## Small molecules in mouse liver (Kunming mice, negative-mode LC-MS)

Livers were taken from 8-week-old Kunming mice that were kept at 22 °C and given saline by gavage daily for a week, serving as controls in a heat-stress study. The animals were fasted before being killed under isoflurane anaesthesia. Metabolites were extracted in cold methanol and surveyed by untargeted reverse-phase LC-MS/MS in negative ion mode.

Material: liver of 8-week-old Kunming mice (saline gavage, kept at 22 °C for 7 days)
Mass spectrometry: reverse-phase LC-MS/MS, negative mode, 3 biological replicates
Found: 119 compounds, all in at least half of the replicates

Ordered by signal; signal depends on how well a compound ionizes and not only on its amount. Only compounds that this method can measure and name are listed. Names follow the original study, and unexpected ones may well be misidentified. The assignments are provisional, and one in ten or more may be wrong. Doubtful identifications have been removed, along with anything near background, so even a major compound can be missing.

rank,molecule
1,Linoleic acid
2,Docosahexaenoic acid
3,Arachidonic acid
4,Malic acid
5,Gluconic acid
6,Succinic acid
7,LPI 20:4
8,Palmitic acid
9,Ascorbic acid
10,UDP-N-acetylgalactosamine
11,Palmitoleic acid
12,EPA
13,LPC 16:0
14,Glutathione disulfide
15,UMP
16,LPC 18:0
17,FA 22:5
18,PC 16:0_18:2
19,Phenylalanine
20,FA 20:2
21,LPC 18:2
22,Uridine
23,UDP-glucose
24,GMP
25,LPE 20:4
26,LPE 18:1
27,Citric acid
28,LPE 16:0
29,Xanthosine
30,PC 16:0_22:6
31,LPC 20:4
32,Stearic acid
33,Tryptophan
34,LPC 18:1
35,LPE 18:0
36,Aspartic acid
37,PC 16:0_20:4
38,PE 16:0_22:6
39,FA 20:1
40,13-HODE
41,LPS 20:4
42,3-Phosphoglyceric acid
43,LPC 20:3
44,Cholic acid
45,ADP
46,LPS 22:6
47,Histidine
48,3-Hydroxybutyric acid
49,Glucose 6-phosphate
50,S-Adenosylhomocysteine
51,N-Acetylmethionine
52,4-Hydroxyphenyllactic acid
53,PE 18:1_18:1
54,LPC 16:1
55,FAD
56,LPE 18:2
57,N-Glycolylneuraminic acid
58,LPE 16:1
59,LPA 20:4
60,"19,20-DiHDPA"
61,PC 18:1_20:4
62,LPE 20:5
63,Guanosine
64,Glutaric acid
65,PE 16:0_20:4
66,Indoxyl sulfate
67,LPA 22:6
68,N-Acetylalanine
69,LPC 18:3
70,N-Acetylglutamic acid
71,PC 18:2_18:2
72,gamma-Glu-Leu
73,LPS 18:0
74,Sedoheptulose 7-phosphate
75,CMP
76,LPC 20:5
77,Ala-Leu
78,LPI 22:6
79,2-Oxobutanoic acid
80,PE 18:1_20:4
81,Hippuric acid
82,PE 18:1_22:6
83,LPC 14:0
84,CMP-N-acetylneuraminic acid
85,LPE 22:5
86,Myristic acid
87,LPC 22:5
88,LPE 20:3
89,GDP-mannose
90,Pyridoxal 5'-phosphate
91,Equol
92,Glu-Thr
93,gamma-Glu-Cys
94,4-Hydroxybenzoic acid
95,LPE 18:3
96,Ala-Trp
97,Asp-Glu
98,6-Phosphogluconic acid
99,LPC 17:0
100,NADH
101,Glucosamine 6-phosphate
102,Deoxycholic acid
103,LPE 22:4
104,Asp-Phe
105,LPC 20:2
106,"14,15-DiHETrE"
107,N-Acetylaspartic acid
108,LPE 17:0
109,Deoxyinosine
110,2-Methylguanosine
111,2-Deoxyribose 5-phosphate
112,Kynurenic acid
113,LPA 18:2
114,Thymidine
115,7-Ketolithocholic acid
116,LPC 22:4
117,CDP-choline
118,LPC 20:1
119,Arachidic acid

Free polyunsaturated fatty acids lead the list, namely linoleic, docosahexaenoic and arachidonic acid, followed by the citric acid cycle intermediates malic and succinic acid. Many lysophospholipids (LPC, LPE, LPI, LPS) and nucleotide sugars such as UDP-N-acetylgalactosamine and UDP-glucose are also detected. Equol, a gut-microbial product of soy isoflavones, most likely reflects soy in the chow.